Metabolites of whole third-stage Anisakis simplex larvae from hake (negative-mode LC-MS)

Anisakis simplex is a marine nematode whose third-stage (L3) larvae live in the tissues of fish and squid. They cause anisakiasis when people eat raw or undercooked fish. These L3 larvae were collected from hake, pooled a few per sample, extracted whole with cold aqueous methanol and profiled by reverse-phase liquid chromatography–mass spectrometry in negative ion mode.

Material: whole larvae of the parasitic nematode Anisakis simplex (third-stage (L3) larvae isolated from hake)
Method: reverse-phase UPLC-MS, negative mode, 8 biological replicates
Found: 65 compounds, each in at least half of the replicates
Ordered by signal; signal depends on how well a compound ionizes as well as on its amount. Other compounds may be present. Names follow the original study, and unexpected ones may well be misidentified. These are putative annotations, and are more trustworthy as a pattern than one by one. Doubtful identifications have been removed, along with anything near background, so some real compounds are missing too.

Citric acid
Docosahexaenoic acid
Linoleic acid
Phenylalanine
Succinic acid
Leucine
Oleic acid
Tryptophan
Trehalose
gamma-Glu-Leu
Glutamic acid
Docosapentaenoic acid
Arachidonic acid
alpha-Linolenic acid
Stearic acid
Pyruvic acid
Lactic acid
Malic acid
EPA
FA 20:1
FA 20:2
FA 20:3
Pantothenic acid
2-Hydroxyglutaric acid
Glu-Met
Adrenic acid
Hypoxanthine
Aspartic acid
Uridine
Myristic acid
Pentadecanoic acid
Gly-Leu
Tyrosine
Arachidic acid
Methionine
Uracil
Proline
Alanine
Histidine
Cytidine
LPE 18:2
Behenic acid
Xanthine
Adenosine
LPE 18:1
Arginine
Glyceric acid
LPE 16:0
3-Hydroxybutyric acid
Ornithine
LPE 18:0
Asp-Phe
FA 24:1
Lauric acid
Leu-Trp
2-Aminoadipic acid
Thr-Phe
GABA
Inosine
Deoxyuridine
Capric acid
Xanthosine
Thymidine
4-Hydroxyphenylpyruvic acid
Palmitoleic acid

Polyunsaturated fatty acids are prominent, including docosahexaenoic, linoleic, arachidonic and eicosapentaenoic acids, alongside citric, succinic and pyruvic acids, aromatic amino acids and leucine. Trehalose, the main circulating sugar of nematodes, is also well represented.